LPC 20:1

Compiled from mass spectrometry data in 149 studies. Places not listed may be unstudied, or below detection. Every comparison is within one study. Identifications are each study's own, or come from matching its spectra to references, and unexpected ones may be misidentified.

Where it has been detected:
- blood plasma (Homo sapiens)  24 studies
- blood serum (Homo sapiens)  23 studies
- blood serum (Mus musculus)  23 studies
- liver (Mus musculus)  13 studies
- blood plasma (Mus musculus)  10 studies
- blood serum (Rattus norvegicus)  7 studies
- heart (Mus musculus)  3 studies
- breast cancer cell lines (Homo sapiens)  2 studies
- blood serum (Sus scrofa)  2 studies
- liver (Aquarana catesbeiana)  1 study
- seed (Arabidopsis thaliana)  1 study
- coelomic fluid (Azumapecten farreri)  1 study
- blood plasma (Bos taurus)  1 study
- young adult (Caenorhabditis elegans)  1 study
- blood plasma (Canis lupus familiaris)  1 study
- uterus (Capra hircus)  1 study
- liver (Eleutheronema tetradactylum)  1 study
- hepatopancreas (Eriocheir sinensis)  1 study
- blood serum (Felis catus)  1 study
- blood (Homo sapiens)  1 study
- colorectal tumor (Homo sapiens)  1 study
- skeletal muscle (Homo sapiens)  1 study
- heart left ventricle (Homo sapiens)  1 study
- diabetic foot ulcer (Homo sapiens with Staphylococcus aureus)  1 study
- HEC-1-B cells (Homo sapiens)  1 study
- breast milk (Homo sapiens)  1 study
- blood plasma (Homo sapiens with Trypanosoma brucei)  1 study
- OVCAR-8 cells (Homo sapiens)  1 study
- cerebral cortex (Homo sapiens)  1 study
- colon (Macaca fascicularis)  1 study
- lung (Mus musculus)  1 study
- hippocampus (Mus musculus)  1 study
- duodenal contents (Mus musculus)  1 study
- jejunal contents (Mus musculus)  1 study
- ileal contents (Mus musculus)  1 study
- colon contents (Mus musculus)  1 study
- testis (Mus musculus)  1 study
- gastrocnemius muscle (Mus musculus)  1 study
- hepatocellular carcinoma (Mus musculus)  1 study
- skin wound (Mus musculus)  1 study
- feces (Mus musculus)  1 study
- skeletal muscle (Mus musculus)  1 study
- C2C12 cells (Mus musculus)  1 study
- milk (Mus musculus)  1 study
- colorectal tumor (Mus musculus)  1 study
- stomach (Mus musculus)  1 study
- brown adipose tissue (Mus musculus)  1 study
- kidney (Mus musculus)  1 study
- brain (Mus musculus)  1 study
- ovary (Mytilus edulis)  1 study
- testis (Mytilus edulis)  1 study
- blood plasma (Ovis aries)  1 study
- liver (Rattus norvegicus)  1 study
- blood plasma (Rattus norvegicus)  1 study
- intestine (Seriola dumerili)  1 study
- liver (Silurus meridionalis)  1 study
- blood plasma (Sus scrofa)  1 study
- blubber (Tursiops truncatus)  1 study

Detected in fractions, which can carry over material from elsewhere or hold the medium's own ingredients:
- hepatocytes, lipid droplets (Mus musculus)  1 study

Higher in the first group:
- modified 30% cellulose fiber diet vs regular diet — liver of young male C57BL/6J mice — 1.6x (n=5)

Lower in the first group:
- spontaneously hypertensive rats vs Wistar-Kyoto rats — blood plasma of 40-week-old rats — 2x (n=6)
- FH-deficient RCC vs no-tumor controls — human blood plasma — 2.4x (n=10)
- dietary ε-polylysine 600 mg/kg vs no ε-polylysine — blood plasma of male C57BL/6J mice — 1.6x (n=10)
- intratracheal LPS (8 h) vs saline — serum of male C57BL/6 mice — 3.6x (n=5)
- high-fat diet vs normal chow diet — serum of Sprague-Dawley rats — 1.7x (n=6)
- female vs male, both XY sex chromosomes — liver of mice — 1.5x (n=11)
- LPS-induced acute lung injury vs PBS — lung tissue of mice — 1.6x (n=10)